Metabolite changes in 'Tiegun' Chinese yam (Dioscorea polystachya) tubers at 150 versus 90 days after planting

Field-grown 'Tiegun' Chinese yam (Dioscorea polystachya) tubers harvested 150 days after planting are compared here with tubers harvested at 90 days. The middle and lower parts of the tubers were extracted in methanol-water and analysed by reversed-phase LC-MS in positive ion mode. The isoflavone daidzein and the flavan-3-ols are among the flavonoids the study tracks. Dioscin is a steroidal saponin characteristic of yams.

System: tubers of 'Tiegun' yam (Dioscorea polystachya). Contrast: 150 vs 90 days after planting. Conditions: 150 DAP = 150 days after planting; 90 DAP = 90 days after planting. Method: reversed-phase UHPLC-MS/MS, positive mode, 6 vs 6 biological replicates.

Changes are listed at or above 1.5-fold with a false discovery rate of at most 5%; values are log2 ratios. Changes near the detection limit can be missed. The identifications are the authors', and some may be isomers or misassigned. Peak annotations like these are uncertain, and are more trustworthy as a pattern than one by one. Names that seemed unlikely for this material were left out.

Of 56 compounds tested, 20 were higher and 22 lower in “150 DAP” than in “90 DAP”.

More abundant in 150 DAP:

| name | log2 fold change | same direction in |
| --- | --- | --- |
| Daidzein | +9.4 | 6/6 |
| Procyanidin B2 | +6.8 | 6/6 |
| Ile-Ala | +3.3 | 6/6 |
| LPC 18:3 | +2.9 | 6/6 |
| LPC 16:1 | +2.9 | 6/6 |
| MG 18:1 | +2.9 | 6/6 |
| Ala-Pro | +2.4 | 6/6 |
| LPC 18:1 | +2.2 | 6/6 |
| LPC 18:2 | +2.0 | 6/6 |
| LPE 18:1 | +1.7 | 6/6 |
| LPE 18:2 | +1.6 | 6/6 |
| Nicotinamide | +1.6 | 6/6 |
| Epicatechin | +1.4 | 5/6 |
| LPC 16:0 | +1.4 | 6/6 |
| (E)-1-(4-Hydroxyphenyl)-7-phenyl-6-hepten-3-ol | +1.1 | 6/6 |
| Proline | +1.0 | 6/6 |
| Pyroglutamic acid | +1.0 | 6/6 |
| Aspartic acid | +1.0 | 6/6 |
| N-Acetylglutamic acid | +1.0 | 6/6 |
| Glutamic acid | +0.7 | 6/6 |

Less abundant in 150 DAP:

| compound | log2 fold change | same direction in |
| --- | --- | --- |
| Dioscin | -5.2 | 6/6 |
| N-p-Coumaroyltyramine | -4.8 | 6/6 |
| N-Feruloyltyramine | -3.8 | 6/6 |
| Pyridoxal | -3.0 | 6/6 |
| Deoxyadenosine | -2.7 | 6/6 |
| Tyramine | -2.4 | 6/6 |
| Tyrosine | -2.1 | 6/6 |
| Xanthine | -1.9 | 6/6 |
| Phenylalanine | -1.8 | 6/6 |
| Isoleucine | -1.8 | 6/6 |
| 9,10-DiHOME | -1.7 | 6/6 |
| Histidine | -1.6 | 6/6 |
| MG 16:0 | -1.5 | 6/6 |
| Glycerophosphocholine | -1.3 | 6/6 |
| 9-OxoODE | -1.3 | 6/6 |
| Methionine | -1.1 | 6/6 |
| Guanosine | -1.1 | 6/6 |
| Glutamine | -1.0 | 6/6 |
| Valine | -1.0 | 6/6 |
| LPG 16:0 | -1.0 | 6/6 |
| Ile-Leu | -0.9 | 6/6 |
| Phytosphingosine | -0.6 | 6/6 |

The isoflavone daidzein and the proanthocyanidin procyanidin B2 show the largest increases, with lysophosphatidylcholines and lysophosphatidylethanolamines also higher. Dioscin and the hydroxycinnamoyl amides N-p-coumaroyltyramine and N-feruloyltyramine fall strongly, along with tyramine, tyrosine and phenylalanine. The two groups were harvested on different dates in the field, so season is part of the contrast.